**SM 42:2**

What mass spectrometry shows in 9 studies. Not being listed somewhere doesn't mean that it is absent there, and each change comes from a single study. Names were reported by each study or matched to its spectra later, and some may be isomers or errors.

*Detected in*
blood serum (Homo sapiens) | 2 studies
whole body (Anopheles coluzzii with Plasmodium falciparum) | 1 study
colorectal cancer organoids (Homo sapiens) | 1 study
blood plasma (Homo sapiens) | 1 study
blood plasma (Mus musculus) | 1 study
CD8-positive T cells (Mus musculus) | 1 study
liver (Rattus norvegicus) | 1 study

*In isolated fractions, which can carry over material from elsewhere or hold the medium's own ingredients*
brain, synaptic junctions (Mus musculus) | 1 study

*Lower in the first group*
synaptic junctions isolated from brains of C57BL/6J mice | enriched environment vs standard housing | 1.8x (n=8)
splenic CD8+ T cells from 8-week-old C57BL/6J mice, cultured in vitro | 48 h activation vs naive (0 h) | 1.7x (n=3)
splenic CD8+ T cells from 8-week-old C57BL/6J mice, cultured in vitro | 96 h after activation vs naive (0 h) | 1.6x (n=3)